**Rhizosphere soil metabolites of tomato (Solanum lycopersicum) across temperature and Ralstonia inoculation, negative ion mode**

Tomato plants were grown at 25 °C or 35 °C, either with or without inoculation by Ralstonia solanacearum, the bacterium behind bacterial wilt, a disease that worsens in hot weather. Soil within about 2 mm of the roots was profiled by untargeted LC-MS. The design separates the effects of heat, infection and their combination on the root-zone chemistry.

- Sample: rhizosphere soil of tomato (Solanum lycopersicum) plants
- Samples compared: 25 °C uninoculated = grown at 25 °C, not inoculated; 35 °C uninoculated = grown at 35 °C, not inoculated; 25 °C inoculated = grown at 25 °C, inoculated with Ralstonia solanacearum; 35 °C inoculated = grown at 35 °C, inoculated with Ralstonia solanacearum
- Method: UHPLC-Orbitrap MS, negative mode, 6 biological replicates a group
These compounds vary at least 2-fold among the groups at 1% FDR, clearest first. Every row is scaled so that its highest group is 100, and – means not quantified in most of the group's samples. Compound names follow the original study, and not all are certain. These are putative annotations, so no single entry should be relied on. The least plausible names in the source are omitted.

name	25 °C uninoculated	35 °C uninoculated	25 °C inoculated	35 °C inoculated
Hydrocinnamic acid	15	82	16	100
Adenine	25	26	59	100
12-OPDA	16	8	100	32
Inosine	27	47	70	100
Palmitoleic acid	46	38	79	100
Uridine	35	63	72	100

Hydrocinnamic acid is highest in both 35 °C groups and low in both 25 °C groups, so it follows temperature rather than inoculation. Adenine, inosine and uridine peak in the inoculated 35 °C soil. The jasmonate precursor 12-OPDA instead peaks in the inoculated 25 °C soil.